# 5alpha-Androstan-3alpha,17alpha-diol monosulfate

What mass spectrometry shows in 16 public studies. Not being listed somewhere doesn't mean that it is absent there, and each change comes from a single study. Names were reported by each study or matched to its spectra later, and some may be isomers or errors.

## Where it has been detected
  blood plasma (Homo sapiens)	12 studies
  blood serum (Homo sapiens)	4 studies
  feces (Homo sapiens)	1 study

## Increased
  transplant recipients without GVHD (day 90) vs healthy sibling donors, in human EDTA blood plasma from adults in HLA-identical sibling stem cell transplant pairs: 1.7-fold (n=30)